## Fecal metabolites in gonadotropin-treated men with idiopathic hypogonadotropic hypogonadism versus healthy men, positive-mode LC-MS

Idiopathic hypogonadotropic hypogonadism is a failure of hypothalamic GnRH secretion, which leaves LH, FSH and testosterone low and prevents sperm production. Affected men can be treated with gonadotropins to induce spermatogenesis. Stool from treated patients and healthy men was profiled by untargeted LC-MS in positive ion mode to look for gut metabolic differences.

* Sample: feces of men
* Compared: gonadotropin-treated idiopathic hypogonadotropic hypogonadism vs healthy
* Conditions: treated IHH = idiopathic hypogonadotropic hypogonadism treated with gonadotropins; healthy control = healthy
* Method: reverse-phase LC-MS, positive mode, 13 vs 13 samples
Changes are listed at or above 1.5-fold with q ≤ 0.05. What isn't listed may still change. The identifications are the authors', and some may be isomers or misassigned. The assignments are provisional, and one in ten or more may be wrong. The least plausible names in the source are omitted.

Of 123 compounds tested, 1 was higher and none lower in “treated IHH” than in “healthy control”.

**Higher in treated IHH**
name,fold_change
CAR 18:1,4-fold

One compound passed, the long-chain acylcarnitine CAR 18:1, which was higher in treated men. Values vary widely between individuals in both groups, so this single difference should be read with caution.